**3-Hydroxyadipic acid**

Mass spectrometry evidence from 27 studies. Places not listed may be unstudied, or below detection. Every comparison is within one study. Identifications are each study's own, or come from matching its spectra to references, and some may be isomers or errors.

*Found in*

  blood serum (Mus musculus)  5 studies
  urine (Homo sapiens)  2 studies
  feces (Homo sapiens)  2 studies
  blood serum (Homo sapiens)  2 studies
  blood plasma (Homo sapiens)  2 studies
  liver (Mus musculus)  2 studies
  brain (Mus musculus)  2 studies
  seed (Amaranthus caudatus)  1 study
  seed (Amaranthus cruentus)  1 study
  seed (Amaranthus hypochondriacus)  1 study
  Ramos cells (Homo sapiens)  1 study
  patient-derived xenograft tumor (Homo sapiens with Mus musculus)  1 study
  breast tumor (Homo sapiens)  1 study
  meconium (Homo sapiens)  1 study
  glioblastoma xenograft (Homo sapiens with Mus musculus)  1 study
  Panc 10.05 cells (Homo sapiens)  1 study
  cecal contents (Mus musculus)  1 study
  gastrocnemius muscle (Mus musculus)  1 study
  blood plasma (Mus musculus)  1 study
  epididymal white adipose tissue (Mus musculus)  1 study
  skeletal muscle (Mus musculus)  1 study
  visceral white adipose tissue (Mus musculus)  1 study
  placenta (Mus musculus)  1 study
  fetal serum (Mus musculus)  1 study
  striatum (Mus musculus)  1 study
  feces (Mus musculus)  1 study
  grain (Oryza sativa)  1 study
  cecal content (Rattus norvegicus)  1 study
  blood serum (Rattus norvegicus)  1 study
  blood serum (Sus scrofa)  1 study
  heart (Sus scrofa)  1 study

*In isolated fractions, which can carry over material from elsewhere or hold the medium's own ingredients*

  cultured cells, culture medium (Gardnerella vaginalis)  1 study

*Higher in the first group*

  blood serum of 87-week-old female C57BL/6J mice | calorie restriction (fasted overnight) vs ad libitum feeding (not fasted) | 11× (n=8)
  blood serum of 87-week-old female C57BL/6J mice | calorie restriction in two meals (fasted overnight) vs ad libitum feeding (not fasted) | 6.2× (n=8)
  blood serum of 87-week-old female C57BL/6J mice | 4 h time-restricted feeding (fasted overnight) vs ad libitum feeding (not fasted) | 2.8× (n=7)
  blood serum of 87-week-old female C57BL/6J mice | 8 h time-restricted feeding (fasted overnight) vs ad libitum feeding (not fasted) | 3.1× (n=7)
  liver of adult male C57BL/6J mice | high-fat diet vs standard diet, wild type | 1.5× (n=5)

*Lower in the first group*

  blood serum of female Sprague-Dawley rats | six-pesticide mixture at ADI (90 days) vs untreated | 1.9× (n=10)
  skin biopsies from the lower leg of older human adults | chronic venous ulcer edge vs unwounded skin | 1.6× (n=9)